TG 18:0_18:2_20:1

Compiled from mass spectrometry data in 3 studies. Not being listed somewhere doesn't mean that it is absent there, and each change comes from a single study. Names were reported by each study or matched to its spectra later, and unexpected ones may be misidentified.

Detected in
- blood plasma (Mus musculus); 1 study
- liver (Mus musculus); 1 study
- backfat (Sus scrofa); 1 study